Effect of uric acid supplementation on metabolites in Lacticaseibacillus rhamnosus M2b conditioned MRS medium (HILIC, positive ion mode)

Spent medium from Lacticaseibacillus rhamnosus M2b grown anaerobically for 48 hours in MRS broth with 6400 µmol/L uric acid was compared with spent medium from cultures without uric acid. The bacteria were removed by centrifugation before analysis. The strain was investigated as a possible uric acid-degrading probiotic relevant to hyperuricemia.

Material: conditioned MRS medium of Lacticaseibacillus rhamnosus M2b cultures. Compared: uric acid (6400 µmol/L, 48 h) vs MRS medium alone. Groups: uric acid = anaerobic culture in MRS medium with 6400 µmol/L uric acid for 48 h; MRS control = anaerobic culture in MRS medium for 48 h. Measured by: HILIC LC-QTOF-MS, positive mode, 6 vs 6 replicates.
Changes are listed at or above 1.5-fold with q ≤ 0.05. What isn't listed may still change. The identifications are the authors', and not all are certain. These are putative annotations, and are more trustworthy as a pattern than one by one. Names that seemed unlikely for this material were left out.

Of 130 compounds compared, 28 were higher and 17 lower in “uric acid” than in “MRS control”.

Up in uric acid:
compound	fold_change	same_direction_in
Methionine	50-fold	6/6
His-Tyr	9.5-fold	6/6
Ala-Phe	4.6-fold	6/6
Trp-Glu	4.4-fold	6/6
Tyr-Ser	4.4-fold	6/6
Tyr-Tyr	3.2-fold	6/6
Tyr-Leu	3.2-fold	6/6
Pro-Phe	2.8-fold	6/6
Phe-Val	2.6-fold	6/6
Ile-Ser	2.6-fold	6/6
Ile-Asp	2.5-fold	6/6
Ile-Ile	2.5-fold	6/6
Pro-Hyp	2.4-fold	6/6
Trp-Val	2.4-fold	6/6
Leu-Ala	2.3-fold	6/6
Pro-Trp	2.2-fold	6/6
Lys-Val	2.2-fold	6/6
Ile-Leu	2.1-fold	6/6
Leu-Val	2.1-fold	6/6
Biotin	2.1-fold	6/6
Asn-Met	1.9-fold	6/6
Pro-Leu	1.8-fold	6/6
Ribose 5-phosphate	1.7-fold	6/6
Pro-Asn	1.7-fold	6/6
Adenine	1.7-fold	6/6
Val-Phe	1.7-fold	5/6
Ala-Tyr	1.6-fold	6/6
Indole-3-acetic acid	1.6-fold	6/6

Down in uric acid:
molecule	fold_change	same_direction_in
5'-Methylthioadenosine	9-fold	6/6
Tyr-Asn	3.3-fold	6/6
Phe-Phe	3-fold	6/6
Betaine	2.1-fold	5/6
Pyroglutamic acid	1.9-fold	6/6
Gly-Ser	1.9-fold	6/6
Thr-Tyr	1.8-fold	6/6
Nicotinamide	1.8-fold	6/6
Cytosine	1.8-fold	6/6
Gly-His	1.7-fold	6/6
Arginine	1.7-fold	6/6
Arg-Ala	1.7-fold	6/6
Ser-Lys	1.6-fold	6/6
Lysine	1.6-fold	6/6
Carnitine	1.6-fold	6/6
Phosphocholine	1.5-fold	6/6
Urocanic acid	1.5-fold	6/6

Methionine is strongly higher with uric acid, while 5'-methylthioadenosine, a by-product of methionine-cycle reactions, is lower. Many dipeptides shift in both directions, and their sequence assignments from mass may not resolve isomers. No cell-free uric acid control was included, so impurities or breakdown products of the added uric acid cannot be ruled out.